== Semipolar metabolites detected in negative ion mode in Arabidopsis thaliana Columbia leaf rosettes under control light ==

Whole leaf rosettes of soil-grown Arabidopsis thaliana Columbia plants were cut and frozen in liquid nitrogen 2 minutes into a period of control light (130 µmol/m²/s). The plants had been grown under short days and then moved to long days for a week. Hydrophilic and semipolar metabolites were extracted and profiled by reverse-phase liquid chromatography with untargeted tandem mass spectrometry in negative ion mode.

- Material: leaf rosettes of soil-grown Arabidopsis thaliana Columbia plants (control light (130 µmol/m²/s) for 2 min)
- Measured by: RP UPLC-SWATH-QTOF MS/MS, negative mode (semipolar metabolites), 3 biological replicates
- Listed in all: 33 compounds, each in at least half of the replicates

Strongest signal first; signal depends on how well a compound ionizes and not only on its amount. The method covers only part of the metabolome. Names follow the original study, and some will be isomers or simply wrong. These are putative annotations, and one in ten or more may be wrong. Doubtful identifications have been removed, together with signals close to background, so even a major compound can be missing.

1. Kaempferol 3-rhamnoside 7-rhamnoside
2. Sinapoyl malate
3. Kaempferol 3-O-glucoside-7-O-rhamnoside
4. PG 16:0_18:2
5. 8-Methylsulfinyloctyl glucosinolate
6. Neoglucobrassicin
7. 1-O-Sinapoyl-beta-D-glucose
8. PE 18:3_18:3
9. Glucobrassicin
10. FA 18:2
11. PI 16:0_18:2
12. PG 16:0_18:1
13. Phenylalanine
14. Azelaic acid
15. alpha-Linolenic acid
16. Sinapic acid
17. LPE 16:0
18. (Methylsulfonyl)octyl glucosinolate
19. LPC 16:0
20. FA 18:1;O
21. PE 16:0_18:2
22. PE 18:0_18:2
23. LPC 18:2
24. 9-HODE
25. Anthranilic acid
26. Isoquercitrin
27. LPC 18:3
28. DGMG 18:3
29. Coumaroyl hexoside (tentative)
30. MGMG 18:3
31. 4-Hydroxycinnamic acid
32. 9-HOTrE
33. Jasmonic acid

Kaempferol glycosides and sinapoyl malate, characteristic phenylpropanoid products of Arabidopsis leaves, lead the list. Indole and aliphatic glucosinolates and chloroplast membrane lipids such as phosphatidylglycerol and galactolipid breakdown products also feature, as expected for Brassicaceae leaf tissue. Signal intensities in electrospray depend strongly on how well each compound ionizes, so the ranking is not a direct measure of relative amounts.